DGDG 18:2_18:3

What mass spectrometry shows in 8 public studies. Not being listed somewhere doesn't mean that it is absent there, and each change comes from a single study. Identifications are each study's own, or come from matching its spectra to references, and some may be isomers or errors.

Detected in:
shoot (Arabidopsis thaliana): 2 studies
seed (Arabidopsis thaliana): 1 study
cultured cells (Chlorella sp.): 1 study
shoot (Lavandula angustifolia): 1 study
seed (Medicago truncatula): 1 study
phloem (Populus tremula): 1 study
cambium (Populus tremula): 1 study
expanding xylem (Populus tremula): 1 study
mature xylem (Populus tremula): 1 study
berry (Vitis vinifera): 1 study

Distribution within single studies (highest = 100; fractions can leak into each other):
Populus tremula: mature xylem 100, expanding xylem 67, phloem 36, cambium 28

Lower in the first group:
100 ng/ml tunicamycin vs 0.01% DMSO mock, ire1a ire1b double mutant — shoots of 14-day-old Arabidopsis thaliana seedlings grown in vitro — 1.5× (n=6)

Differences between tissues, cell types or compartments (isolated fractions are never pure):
expanding xylem vs cambium — Populus tremula — 2.2× higher (n=5)
mature xylem vs expanding xylem — Populus tremula — 1.7× higher (n=5)